Amino acids in human granulosa cells from women without PCOS

Granulosa cells surround the developing oocyte and make oestrogen from androgens. These cells were taken from the first aspirated follicle at oocyte retrieval in women without polycystic ovary syndrome, then purified on a density gradient. A targeted LC-MS/MS panel then measured free amino acids and related urea-cycle compounds.

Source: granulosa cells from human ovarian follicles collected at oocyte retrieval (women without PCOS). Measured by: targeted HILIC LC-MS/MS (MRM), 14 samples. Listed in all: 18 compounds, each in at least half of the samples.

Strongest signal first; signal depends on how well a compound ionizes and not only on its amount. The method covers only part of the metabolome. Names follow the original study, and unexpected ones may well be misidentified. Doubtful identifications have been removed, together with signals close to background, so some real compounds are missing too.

rank,metabolite
1,Glutamic acid
2,Glutamine
3,Arginine
4,Alanine
5,Ornithine
6,Leucine
7,Citrulline
8,Aspartic acid
9,Serine
10,Threonine
11,Isoleucine
12,Phenylalanine
13,Asparagine
14,Tyrosine
15,Glycine
16,Tryptophan
17,Cysteine
18,Methionine

Glutamate, glutamine and arginine carry most of the signal, followed by alanine, ornithine and leucine.